# Small molecules in blood plasma of young adult humans, HILIC LC-MS negative mode

Venous blood from healthy young adults was collected into heparin tubes, and plasma was separated from red cells by a gentle low-speed spin. Each portion was quenched immediately in cold methanol, filtered to remove proteins, and analysed by hydrophilic-interaction chromatography with high-resolution mass spectrometry in negative ion mode. Identities rest mostly on matches to authentic standards.

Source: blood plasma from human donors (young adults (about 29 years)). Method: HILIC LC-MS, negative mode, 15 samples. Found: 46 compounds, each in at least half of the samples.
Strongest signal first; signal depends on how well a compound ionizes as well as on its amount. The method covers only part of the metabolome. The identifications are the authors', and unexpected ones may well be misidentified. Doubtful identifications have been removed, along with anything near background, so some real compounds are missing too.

1. 1,5-Anhydroglucitol
2. Glucose
3. Uric acid
4. Glutamine
5. Citric acid
6. Leucine
7. Taurine
8. Indoxyl sulfate
9. Isoleucine
10. Lysine
11. Glutamic acid
12. Chenodeoxycholic acid
13. Valine
14. Uridine
15. Methionine
16. Glycochenodeoxycholic acid
17. Creatinine
18. Glutaric acid
19. myo-Inositol
20. 2-Oxoglutaric acid
21. Ornithine
22. Gluconic acid
23. Malic acid
24. Asparagine
25. Citramalic acid
26. Proline
27. UDP-N-acetylglucosamine
28. Aspartic acid
29. Glyceric acid
30. Serine
31. UDP-glucose
32. Glucose 6-phosphate
33. Glycerol 2-phosphate
34. UTP
35. Xanthine
36. Threonine
37. N-Acetylaspartic acid
38. Fructose 6-phosphate
39. Quinolinic acid
40. 3-Phosphoglyceric acid
41. GMP
42. Diphosphoglyceric acid
43. UDP-glucuronic acid
44. Sedoheptulose 7-phosphate
45. GDP
46. Succinic acid

Circulating nutrients and waste products lead the list, with 1,5-anhydroglucitol, glucose, uric acid, glutamine and citrate at the top, alongside bile acids and the gut-derived uremic solute indoxyl sulfate. Nucleotides, sugar phosphates and diphosphoglyceric acid are typically intracellular, and red blood cells are rich in diphosphoglyceric acid. Because the plasma was separated at low speed, their small signals may partly come from blood cells or platelets. Peak intensities depend on how well each compound ionizes, so they are not directly comparable between compounds.